# Dimethylsulfoniopropionate

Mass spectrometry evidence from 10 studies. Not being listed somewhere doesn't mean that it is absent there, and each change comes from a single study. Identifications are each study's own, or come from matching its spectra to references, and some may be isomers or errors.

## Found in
cultured cells (Thalassiosira pseudonana)  3 studies
cultured cells (Alexandrium pacificum)  1 study
cultured cells (Coscinodiscus granii)  1 study
cultured cells (Coscinodiscus granii with Lagenisma coscinodisci)  1 study
cultured cells (Coscinodiscus radiatus)  1 study
cultured cells (Coscinodiscus radiatus with Marinobacter sp. CS1)  1 study
cultured cells (Coscinodiscus radiatus with Mameliella sp. CS4)  1 study
cultured cells (Gephyrocapsa oceanica)  1 study
cultured cells (Phaeodactylum tricornutum)  1 study
cultured cells (Prymnesium polylepis)  1 study
cultured cells (Skeletonema marinoi)  1 study
seawater (microbial community)  1 study
coastal seawater (microbial community)  1 study

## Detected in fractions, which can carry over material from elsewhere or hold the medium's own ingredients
cultured cells, culture medium (Coscinodiscus radiatus)  1 study
cultured cells, culture medium (Coscinodiscus radiatus with Marinobacter sp. CS1)  1 study
cultured cells, culture medium (Coscinodiscus radiatus with Mameliella sp. CS4)  1 study
cultured cells, extracellular vesicles (Coscinodiscus radiatus)  1 study
hydrothermal vent fluid, dissolved organic matter (microbial community)  1 study

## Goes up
cultured cells of the haptophyte Prymnesium (Chrysochromulina) polylepis CCMP1757 | nitrogen stress vs nutrient replete | 3x (n=3)
cells of Skeletonema marinoi RCC 75 cultures | 50 PSU vs 35 PSU salinity (24 h) | 1.8x (n=5)
cells of Skeletonema marinoi RCC 75 cultures | 50 PSU vs 35 PSU salinity (96 h) | 1.6x (n=4)
culture medium of the diatom Coscinodiscus radiatus RCC 7277 (extracellular metabolites) | old vs young cells, both in control medium for 3 days | 3.4x (n=5)
cultures of the diatom Thalassiosira pseudonana CCMP1335 | saturating light vs low light, both cobalamin replete | 3.3x (n=3)

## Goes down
cultured cells of the coccolithophore Gephyrocapsa oceanica RCC1303 | nitrogen stress vs nutrient replete | 1.7x (n=3)
cultures of the diatom Thalassiosira pseudonana CCMP1335 | cobalamin limitation vs cobalamin replete, both under low light | 4.2x (n=3)
cultures of the diatom Thalassiosira pseudonana CCMP1335 | cobalamin limitation vs cobalamin replete, both under saturating light | 9.9x (n=3)

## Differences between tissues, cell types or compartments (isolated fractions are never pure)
particulate matter (0.2–0.7 µm) collected on 0.2 µm Omnipore filters after GF/F filtration of western Atlantic Ocean seawater | below 1000 m vs upper 150 m | 8.4x lower (n=15)
particulate matter (>0.7 µm) collected on GF/F filters from western Atlantic Ocean seawater | 175–930 m vs upper 150 m | 25x lower (n=19)